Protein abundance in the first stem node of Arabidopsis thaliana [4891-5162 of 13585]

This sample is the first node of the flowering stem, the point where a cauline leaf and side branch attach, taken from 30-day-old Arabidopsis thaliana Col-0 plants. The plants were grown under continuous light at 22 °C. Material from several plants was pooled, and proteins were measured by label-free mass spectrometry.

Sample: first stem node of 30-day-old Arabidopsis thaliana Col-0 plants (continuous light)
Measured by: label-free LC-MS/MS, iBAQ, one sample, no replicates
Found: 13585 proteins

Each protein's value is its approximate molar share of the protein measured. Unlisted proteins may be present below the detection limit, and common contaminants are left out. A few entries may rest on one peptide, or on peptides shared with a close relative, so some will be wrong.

| Symbol | Accession | Protein | Amount (ppm) |
| --- | --- | --- | --- |
| At3g03570 | AT3G03570 | (thale cress) hypothetical protein | 13 |
| CUTA | P93009 | Protein CutA, chloroplastic | 13 |
| PNSB5 | Q9FG89 | Photosynthetic NDH subunit of subcomplex B 5, chloroplastic | 13 |
| PER39 | Q9SUT2 | Peroxidase 39 | 13 |
| MIRO2 | F4J0W4 | Mitochondrial Rho GTPase 2 | 13 |
| AIP1-1 | Q9ZU34 | Actin-interacting protein 1-1 | 13 |
| At1g67900 | Q9C9V6 | BTB/POZ domain-containing protein At1g67900 | 13 |
| RPL2-N | P93311 | Large ribosomal subunit protein uL2mz, N-terminal part | 13 |
| At5g05710 | AT5G05710 | PH domain-containing protein | 13 |
| XI-2 | Q9LKB9 | Myosin-6 | 13 |
| At1g06840 | C0LGD7 | Probable LRR receptor-like serine/threonine-protein kinase At1g06840 | 13 |
| At3g56060 | AT3G56060 | Glucose-methanol-choline oxidoreductase N-terminal domain-containing protein | 13 |
| P85 | F4JNX2 | Senescence/dehydration-associated protein At4g35985, chloroplastic | 13 |
| JOX1 | Q9SRM3 | Jasmonate-induced oxygenase 1 | 13 |
| TOL6 | O80910 | TOM1-like protein 6 | 13 |
| CCR4-2 | Q9M2F8 | Carbon catabolite repressor protein 4 homolog 2 | 13 |
| At5g23390 | AT5G23390 | AT5g23390/T32G24_2 | 13 |
| RPL18AD | Q8L7K0 | Large ribosomal subunit protein eL20w | 13 |
| PLA2-ALPHA | Q8S8N6 | Phospholipase A2-alpha | 13 |
| TOL5 | Q9FFQ0 | TOM1-like protein 5 | 13 |
| COR15A | Q42512 | Protein COLD-REGULATED 15A, chloroplastic | 13 |
| ROPGAP7 | Q8RWQ4 | Rho GTPase-activating protein 7 | 13 |
| UGT72D1 | Q9ZU72 | UDP-glycosyltransferase 72D1 | 13 |
| UXS4 | Q8S8T4 | UDP-glucuronic acid decarboxylase 4 | 13 |
| At3g09860 | AT3G09860 | Uncharacterized protein | 13 |
| At4g10360 | AT4G10360 | AT4G10360 protein | 13 |
| TOPP8 | O82734 | Serine/threonine-protein phosphatase PP1 isozyme 8 | 13 |
| At1g66530 | Q9C713 | Arginine--tRNA ligase, cytoplasmic | 13 |
| At4g17370 | AT4G17370 | Oxidoreductase family protein | 13 |
| APS3 | O23324 | ATP-sulfurylase 3, chloroplastic | 13 |
| TBL39 | Q9SIN2 | Protein trichome birefringence-like 39 | 13 |
| GSTU16 | Q9XIF8 | Glutathione S-transferase U16 | 13 |
| ATJ16 | Q8VXV4 | Chaperone protein dnaJ 16 | 13 |
| 5FCL | Q8L539 | 5-formyltetrahydrofolate cyclo-ligase, mitochondrial | 13 |
| At2g44510 | O64885 | Protein BCCIP homolog | 13 |
| MT3 | O22433 | Metallothionein-like protein 3 | 13 |
| QSOX1 | Q8W4J3 | Sulfhydryl oxidase 1 | 13 |
| RPT2 | Q682S0 | Root phototropism protein 2 | 13 |
| DGK5 | Q9C5E5 | Diacylglycerol kinase 5 | 13 |
| FKBP20-1 | Q9M2S7 | Peptidyl-prolyl cis-trans isomerase FKBP20-1 | 13 |
| At5g12240 | AT5G12240 | Uncharacterized protein | 13 |
| At5g56900 | Q84WU9 | Zinc finger CCCH domain-containing protein 64 | 13 |
| CAN1 | F4IZC5 | Staphylococcal-like nuclease CAN1 | 13 |
| ICP55 | F4HZG9 | Intermediate cleaving peptidase 55, mitochondrial | 13 |
| LOX1 | Q06327 | Linoleate 9S-lipoxygenase 1 | 13 |
| At1g53400 | AT1G53400 | AT1G53400 protein | 13 |
| At1g03030 | AT1G03030 | (thale cress) hypothetical protein | 13 |
| PDV2 | Q9XII1 | Plastid division protein PDV2 | 13 |
| UGT80B1 | Q9XIG1 | Sterol 3-beta-glucosyltransferase UGT80B1 | 13 |
| At4g33400 | AT4G33400 | Dem-like protein | 13 |
| At5g16870 | AT5G16870 | peptidyl-tRNA hydrolase | 13 |
| PVA43 | Q8LPQ7 | Vesicle-associated protein 4-3 | 13 |
| At3g45740 | AT3G45740 | Hydrolase family protein / HAD-superfamily protein | 13 |
| NCER1 | F4HQM3 | Neutral ceramidase 1 | 13 |
| AFPH2 | Q9SV55 | AFP homolog 2 | 13 |
| BBR | Q9LT17 | E3 ubiquitin ligase BIG BROTHER-related | 13 |
| At4g08240 | AT4G08240 | At4g08240 | 13 |
| At5g67290 | AT5G67290 | Uncharacterized protein At5g67290 | 13 |
| DGAT3 | Q9C5W0 | Diacylglycerol O-acyltransferase 3 | 13 |
| At3g05520 | O82631 | F-actin-capping protein subunit alpha | 13 |
| CKB3 | O81275 | Casein kinase II subunit beta-3 | 13 |
| AT1G14130 | AT1G14130 |  | 13 |
| CID4 | Q94AM9 | Polyadenylate-binding protein-interacting protein 4 | 13 |
| At4g02480 | AT4G02480 | Uncharacterized protein At4g02480 | 13 |
| SF1 | Q9LU44 | Splicing factor-like protein 1 | 13 |
| At1g60080 | AT1G60080 | Ribosomal RNA-processing protein 43 | 13 |
| EPSIN3 | Q93YP4 | Clathrin interactor EPSIN 3 | 13 |
| HIPL2 | Q94F08 | HIPL2 protein | 13 |
| At1g21090 | AT1G21090 | (thale cress) hypothetical protein | 13 |
| ARF8 | Q9FGV1 | Auxin response factor 8 | 13 |
| CBP20 | Q9XFD1 | Nuclear cap-binding protein subunit 2 | 13 |
| At1g77840 | Q9S825 | Probable eukaryotic translation initiation factor 5-2 | 13 |
| CSN2 | Q8W207 | COP9 signalosome complex subunit 2 | 13 |
| OEP7 | Q9SVC4 | Outer envelope membrane protein 7 | 13 |
| At2g39805 | AT2G39805 | Protein YIP | 13 |
| At2g01070 | AT2G01070 | Lung seven transmembrane receptor family protein | 13 |
| GGH1 | Q9SYL6 | Gamma-glutamyl hydrolase 1 | 13 |
| TRM112B | Q9C9R3 | Multifunctional methyltransferase subunit TRM112 homolog B | 13 |
| AHB2 | O24521 | Anaerobic nitrite reductase AHB2 | 13 |
| ERD6 | O04036 | Sugar transporter ERD6 | 13 |
| APX6 | Q8GY91 | Putative L-ascorbate peroxidase 6 | 13 |
| At3g26560 | Q38953 | Probable pre-mRNA-splicing factor ATP-dependent RNA helicase DEAH5 | 13 |
| CEL3 | Q9C9H5 | Endoglucanase 9 | 13 |
| LWD1 | Q9LPV9 | WD repeat-containing protein LWD1 | 13 |
| NF-YC11 | AT3G12480 |  | 13 |
| CBSDUF2 | Q4V3C7 | DUF21 domain-containing protein At4g14230 | 13 |
| EML3 | F4K2F0 | Protein EMSY-LIKE 3 | 13 |
| CALS2 | Q9SL03 | Callose synthase 2 | 13 |
| TTM1 | Q9C9B9 | Inorganic pyrophosphatase TTM1 | 13 |
| At4g31170 | AT4G31170 | non-specific serine/threonine protein kinase | 13 |
| At1g22060 | AT1G22060 | Sporulation-specific protein | 13 |
| At5g62290 | Q9LVA7 | Chloride conductance regulatory protein ICln | 13 |
| At4g19150 | AT4G19150 | Ankyrin repeat family protein | 13 |
| At1g12850 | AT1G12850 | At1g12850/F13K23_8 | 13 |
| WEB1 | O48724 | Protein WEAK CHLOROPLAST MOVEMENT UNDER BLUE LIGHT 1 | 13 |
| PAE9 | B9DFR3 | Pectin acetylesterase 9 | 13 |
| LARP1A | Q940X9 | La-related protein 1A | 13 |
| LECRK19 | Q9LSR8 | L-type lectin-domain containing receptor kinase I.9 | 13 |
| AKR4C11 | Q9M338 | Aldo-keto reductase family 4 member C11 | 13 |
| UTR6 | Q9C5H6 | CMP-sialic acid transporter 3 | 13 |
| BAG1 | Q9LIB3 | BAG family molecular chaperone regulator 8, chloroplastic | 13 |
| At5g22480 | AT5G22480 | Zinc finger ZPR1-type domain-containing protein | 13 |
| TGD3 | Q9AT00 | Protein TRIGALACTOSYLDIACYLGLYCEROL 3, chloroplastic | 13 |
| OEP24A | Q1H5C9 | Outer envelope pore protein 24A, chloroplastic | 13 |
| At5g46850 | AT5G46850 | Phosphatidylinositol-glycan biosynthesis class X-like protein | 13 |
| RPS7 | P92557 | Small ribosomal subunit protein uS7m | 13 |
| EXLA3 | Q9LZT5 | Expansin-like A3 | 13 |
| AT5G39600 | AT5G39600 |  | 13 |
| At1g72480 | AT1G72480 | Uncharacterized protein At1g72480 | 13 |
| GUX2 | Q8GWW4 | UDP-glucuronate:xylan alpha-glucuronosyltransferase 2 | 13 |
| YBEY | Q8L5Z4 | Endoribonuclease YBEY, chloroplastic | 13 |
| CRY1 | Q43125 | Cryptochrome-1 | 13 |
| VIII-1 | Q9LHE9 | Myosin-1 | 13 |
| SBT1.5 | Q9LUM3 | Subtilisin-like protease SBT1.5 | 13 |
| AAP6 | P92934 | Amino acid permease 6 | 13 |
| At4g16695 | AT4G16695 | Transmembrane protein | 13 |
| FTSHI2 | A8MPR5 | Probable inactive ATP-dependent zinc metalloprotease FTSHI 2, chloroplastic | 13 |
| rpl33 | P56796 | Large ribosomal subunit protein bL33c | 13 |
| At5g64270 | AT5G64270 | Nuclear protein-like | 13 |
| MSSP1 | Q96290 | Monosaccharide-sensing protein 1 | 13 |
| At3g08680 | Q9C9Y8 | Probable inactive receptor kinase At3g08680 | 13 |
| At4g13720 | Q8L968 | Inosine triphosphate pyrophosphatase | 13 |
| MLO1 | O49621 | MLO-like protein 1 | 13 |
| CESA1 | O48946 | Cellulose synthase A catalytic subunit 1 [UDP-forming] | 13 |
| At1g65230 | AT1G65230 | Transmembrane protein, putative (DUF2358) | 13 |
| At3g48380 | Q9STL8 | Probable Ufm1-specific protease | 12 |
| At1g18250 | P50699 | Thaumatin-like protein | 12 |
| At1g51560 | AT1G51560 | CREG-like beta-barrel domain-containing protein | 12 |
| COAE | Q9ZQH0 | Dephospho-CoA kinase | 12 |
| CYP21-3 | Q94A16 | Peptidyl-prolyl cis-trans isomerase CYP21-3, mitochondrial | 12 |
| NUCL2 | Q1PEP5 | Nucleolin 2 | 12 |
| At1g62150 | AT1G62150 | Mitochondrial transcription termination factor family protein | 12 |
| CCC1 | Q2UVJ5 | Cation-chloride cotransporter 1 | 12 |
| At3g58660 | AT3G58660 | (thale cress) hypothetical protein | 12 |
| SURF1 | Q9SE51 | Surfeit locus protein 1 | 12 |
| ABC1K7 | B9DGY1 | Protein ACTIVITY OF BC1 COMPLEX KINASE 7, chloroplastic | 12 |
| At3g62810 | AT3G62810 | (thale cress) hypothetical protein | 12 |
| At3g02650 | P0C896 | Small ribosomal subunit protein mS80 (rPPR6) | 12 |
| SULTR4;1 | Q9FY46 | Sulfate transporter 4.1, chloroplastic | 12 |
| IWS1 | F4ICK8 | Protein IWS1 homolog 1 | 12 |
| At4g12830 | AT4G12830 | AT4g12830/T20K18_180 | 12 |
| FKBP65 | Q9FJL3 | Peptidyl-prolyl cis-trans isomerase FKBP65 | 12 |
| ROSY1 | Q9AST8 | MD-2-related lipid-recognition protein ROSY1 | 12 |
| IMK2 | Q9SCT4 | Probably inactive leucine-rich repeat receptor-like protein kinase IMK2 | 12 |
| DWA2 | Q6NPN9 | WD repeat-containing protein DWA2 | 12 |
| At2g39750 | O22285 | Probable methyltransferase PMT11 | 12 |
| FTSHI5 | F4J3N2 | Probable inactive ATP-dependent zinc metalloprotease FTSHI 5, chloroplastic | 12 |
| NUP50B | Q9LW88 | Nuclear pore complex protein NUP50B | 12 |
| AED1 | Q9LEW3 | Aspartyl protease AED1 | 12 |
| emb1129 | AT1G49400 |  | 12 |
| BHLH81 | Q9M0R0 | Transcription factor bHLH81 | 12 |
| ATI2 | Q8VY98 | ATG8-interacting protein 2 | 12 |
| At4g31860 | Q9SZ53 | Probable protein phosphatase 2C 60 | 12 |
| UKL1 | Q9FKS0 | Uridine/cytidine kinase UKL1, chloroplastic | 12 |
| HDA19 | O22446 | Histone deacetylase 19 | 12 |
| At2g24860 | AT2G24860 | At2g24860/F27C12.22 | 12 |
| STY13 | Q9ZQ31 | Serine/threonine-protein kinase STY13 | 12 |
| At1g51410 | AT1G51410 | NAD-dependent epimerase/dehydratase domain-containing protein | 12 |
| ASE1 | Q9SI61 | Amidophosphoribosyltransferase 1, chloroplastic | 12 |
| AT5G50310 | AT5G50310 |  | 12 |
| EMB260 | AT1G24340 |  | 12 |
| At5g02940 | Q8VZM7 | Putative ion channel POLLUX-like 1 | 12 |
| At1g43900 | Q8VZN9 | Probable protein phosphatase 2C 11 | 12 |
| MKK4 | O80397 | Mitogen-activated protein kinase kinase 4 | 12 |
| CAD6 | O65621 | Probable cinnamyl alcohol dehydrogenase 6 | 12 |
| MVD2 | F4JCU3 | Diphosphomevalonate decarboxylase MVD2, peroxisomal | 12 |
| At3g56510 | AT3G56510 | RRM domain-containing protein | 12 |
| At5g54062 | AT5G54062 | Egg cell-secreted-like protein | 12 |
| FUT12 | Q9FX97 | Putative fucosyltransferase-like protein | 12 |
| BHP | Q93Z30 | Serine/threonine-protein kinase 12 | 12 |
| RLF | Q9LXD1 | Cytochrome b5 domain-containing protein RLF | 12 |
| RDM16 | Q9C7E7 | Protein RDM16 | 12 |
| At5g09390 | AT5G09390 | OCRE domain-containing protein | 12 |
| URE | Q9SR52 | Urease | 12 |
| RAPTOR1 | Q93YQ1 | Regulatory-associated protein of TOR 1 | 12 |
| EMB2369 | Q9XEA0 | Leucine--tRNA ligase, chloroplastic/mitochondrial | 12 |
| CLPS3 | Q9SR06 | Protein CLP1 homolog | 12 |
| SDH7A | Q9C5E8 | Succinate dehydrogenase subunit 7A, mitochondrial | 12 |
| RKL1 | Q9LP77 | Probable inactive receptor kinase At1g48480 | 12 |
| LIS | O22212 | U4/U6 small nuclear ribonucleoprotein PRP4-like protein | 12 |
| CKB1 | P40228 | Casein kinase II subunit beta-1 | 12 |
| SWO1 | F4JP43 | Protein SWOLLEN 1 | 12 |
| RALF1 | Q9SRY3 | Protein RALF-like 1 | 12 |
| APUM2 | Q9ZW06 | Pumilio homolog 2 | 12 |
| BCA3 | Q9ZUC2 | Beta carbonic anhydrase 3 | 12 |
| At3g52570 | AT3G52570 | AT3g52570/F22O6_50 | 12 |
| At1g60990 | Q681Y3 | Putative transferase At1g60990, chloroplastic | 12 |
| OMR1 | Q9ZSS6 | Threonine dehydratase biosynthetic, chloroplastic | 12 |
| CKL11 | Q39050 | Casein kinase 1-like protein 11 | 12 |
| At5g61820 | AT5G61820 | Stress up-regulated Nod 19 protein | 12 |
| At4g14360 | Q93YV7 | Probable methyltransferase PMT3 | 12 |
| AZI1 | Q9SU35 | pEARLI1-like lipid transfer protein 1 | 12 |
| At3g20920 | AT3G20920 | Translocation protein SEC62 | 12 |
| At3g25940 | AT3G25940 | DNA-directed RNA polymerase subunit | 12 |
| LAC10 | Q6ID18 | Laccase-10 | 12 |
| APUM6 | Q9C5E7 | Pumilio homolog 6, chloroplastic | 12 |
| HDA14 | Q941D6 | Histone deacetylase 14, chloroplastic | 12 |
| At4g26965 | AT4G26965 | NADH dehydrogenase [ubiquinone] 1 alpha subcomplex subunit 12 | 12 |
| At1g23180 | AT1G23180 | ARM repeat superfamily protein | 12 |
| RL4 | Q1G3C4 | Protein RADIALIS-like 4 | 12 |
| At2g37400 | AT2G37400 | Uncharacterized protein | 12 |
| LTD | Q8VY88 | Protein LHCP TRANSLOCATION DEFECT | 12 |
| At3g51510 | AT3G51510 | (thale cress) hypothetical protein | 12 |
| At5g15610 | AT5G15610 | Uncharacterized protein At5g15610 | 12 |
| At1g15060 | AT1G15060 | Alpha/beta hydrolase family protein | 12 |
| PLR3 | O65679 | Probable pinoresinol-lariciresinol reductase 3 | 12 |
| GPAT9 | Q8GWG0 | Glycerol-3-phosphate acyltransferase 9 | 12 |
| GSTU18 | Q9FUS9 | Glutathione S-transferase U18 | 12 |
| At4g30780 | AT4G30780 | ATP-dependent DNA helicase | 12 |
| NIFU5 | Q9C8J2 | NifU-like protein 5, mitochondrial | 12 |
| MOS2 | Q9C801 | Protein MOS2 | 12 |
| FACT | Q9FFQ7 | Fatty alcohol:caffeoyl-CoA acyltransferase | 12 |
| At4g27350 | AT4G27350 | Membrane lipoprotein lipid attachment site-like protein, putative (DUF1223) | 12 |
| CCR4-4 | A8MS41 | Carbon catabolite repressor protein 4 homolog 4 | 12 |
| At2g40280 | Q9SIZ3 | Probable methyltransferase PMT23 | 12 |
| XRN3 | Q9FQ03 | 5'-3' exoribonuclease 3 | 12 |
| At2g26470 | AT2G26470 | Uncharacterized protein At2g26470 | 12 |
| At3g53390 | AT3G53390 | Transducin/WD40 repeat-like superfamily protein | 12 |
| DXS | Q38854 | 1-deoxy-D-xylulose-5-phosphate synthase, chloroplastic | 12 |
| At5g48380 | Q9ASS4 | Probably inactive leucine-rich repeat receptor-like protein kinase At5g48380 | 12 |
| EDR2 | F4JSE7 | Protein ENHANCED DISEASE RESISTANCE 2 | 12 |
| TOM1 | Q9FEG2 | Tobamovirus multiplication protein 1 | 12 |
| At3g24040 | AT3G24040 | Glycosyltransferase | 12 |
| ARC6 | Q9FIG9 | Protein ACCUMULATION AND REPLICATION OF CHLOROPLASTS 6, chloroplastic | 12 |
| AT4G25150 | AT4G25150 |  | 12 |
| ARL2 | Q9ZPX1 | ADP-ribosylation factor-like protein 2 | 12 |
| At3g51580 | AT3G51580 | (thale cress) hypothetical protein | 12 |
| LAP3 | Q8RX72 | Leucine aminopeptidase 3, chloroplastic | 12 |
| RH40 | Q9SQV1 | DEAD-box ATP-dependent RNA helicase 40 | 12 |
| At5g41870 | AT5G41870 | At5g41870 | 12 |
| At1g31550 | Q9C857 | GDSL esterase/lipase At1g31550 | 12 |
| DSPTP1B | Q9M8K7 | Dual specificity protein phosphatase 1B | 12 |
| At5g56730 | Q9FJT9 | Zinc protease PQQL-like | 12 |
| TOR1 | Q9T041 | Microtubule-associated protein TORTIFOLIA1 | 12 |
| SRF7 | Q9LUL4 | Protein STRUBBELIG-RECEPTOR FAMILY 7 | 12 |
| REIL2 | Q9ZQ18 | Cytoplasmic 60S subunit biogenesis factor REI1 homolog 2 | 12 |
| ARAC4 | Q38919 | Rac-like GTP-binding protein ARAC4 | 12 |
| NAPRT2 | Q84WV8 | Nicotinate phosphoribosyltransferase 2 | 12 |
| At4g36530 | AT4G36530 | AT4G36530 protein | 12 |
| At5g65250 | AT5G65250 | Transmembrane protein | 12 |
| At1g35220 | AT1G35220 | FAM91 carboxy-terminus protein | 12 |
| At1g15200 | AT1G15200 | Pinin/SDK/MemA protein domain-containing protein | 12 |
| At5g16410 | AT5G16410 | HXXXD-type acyl-transferase family protein | 12 |
| RABA5C | P28187 | Ras-related protein RABA5c | 12 |
| COG0212 | Q9SRE0 | 5-formyltetrahydrofolate cyclo-ligase-like protein COG0212 | 12 |
| ASK10 | Q39019 | Shaggy-related protein kinase kappa | 12 |
| AN | O23702 | C-terminal binding protein AN | 12 |
| At5g16120 | AT5G16120 | Serine aminopeptidase S33 domain-containing protein | 12 |
| RRP4 | Q9ZVT7 | Exosome complex component RRP4 homolog | 12 |
| EGY1 | Q949Y5 | Probable zinc metalloprotease EGY1, chloroplastic | 12 |
| CUL4 | Q8LGH4 | Cullin-4 | 12 |
| HDT1 | Q9FVE6 | Histone deacetylase HDT1 | 12 |
| HIR3 | Q9SRH6 | Hypersensitive-induced response protein 3 | 12 |
| AT1G70480 | AT1G70480 |  | 12 |
| At4g12600 | AT4G12600 | Ribosomal protein L7Ae/L30e/S12e/Gadd45 family protein | 12 |
| LSM3A | Q9LMN4 | Sm-like protein LSM3A | 12 |
| At5g27990 | AT5G27990 | Pre-rRNA-processing protein TSR2 | 12 |
| At2g41600 | AT2G41600 | Mitochondrial glycoprotein family protein | 12 |
| RECA | Q39199 | DNA repair protein recA homolog 1, chloroplastic | 12 |
| AHASS2 | Q9FFF4 | Acetolactate synthase small subunit 2, chloroplastic | 12 |
| HOS15 | Q9FN19 | WD40 repeat-containing protein HOS15 | 12 |
| RABF2A | P31582 | Ras-related protein RABF2a | 12 |
| At1g36280 | AT1G36280 | Adenylosuccinate lyase | 12 |
| At2g33850 | AT2G33850 | (thale cress) hypothetical protein | 12 |
| AT3G11450 | AT3G11450 |  | 12 |
| At2g26780 | AT2G26780 | ARM repeat superfamily protein | 12 |
| 3BETAHSD/D1 | Q9FX01 | 3beta-hydroxysteroid-dehydrogenase/decarboxylase isoform 1 | 12 |
| PSAH2 | Q9SUI6 | Photosystem I reaction center subunit VI-2, chloroplastic | 12 |
| At3g51470 | Q9SD02 | Probable protein phosphatase 2C 47 | 12 |
| At4g16510 | AT4G16510 | YbaK/aminoacyl-tRNA synthetase-associated domain-containing protein | 12 |
| CBSCBSPB1 | Q9FMV3 | CBS domain-containing protein CBSCBSPB1 | 12 |
| AT3G59820 | AT3G59820 |  | 12 |